## Levulinic acid

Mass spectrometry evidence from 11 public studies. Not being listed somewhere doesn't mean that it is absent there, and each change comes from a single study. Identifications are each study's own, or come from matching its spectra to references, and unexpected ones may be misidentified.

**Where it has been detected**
- blood plasma (Homo sapiens) | 4 studies
- urine (Homo sapiens) | 3 studies
- feces (Homo sapiens) | 2 studies
- feces (Felis catus) | 1 study
- cecal content (Rattus norvegicus) | 1 study
- supragingival dental plaque (microbial community with Homo sapiens) | 1 study